**5alpha-Pregnane-diol disulfate**

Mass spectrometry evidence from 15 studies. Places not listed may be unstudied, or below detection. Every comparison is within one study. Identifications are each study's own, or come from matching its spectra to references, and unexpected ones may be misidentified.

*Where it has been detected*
blood plasma (Homo sapiens) — 9 studies
feces (Homo sapiens) — 2 studies
blood serum (Homo sapiens) — 2 studies
feces (Felis catus) — 1 study
colostrum (Homo sapiens) — 1 study
urine (Homo sapiens) — 1 study
meconium (Homo sapiens) — 1 study

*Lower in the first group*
male vs female participants, mixed healthy and pediatric disease cohort — human blood plasma (EDTA) from a pediatric hospital cohort — 1.6× (n=79)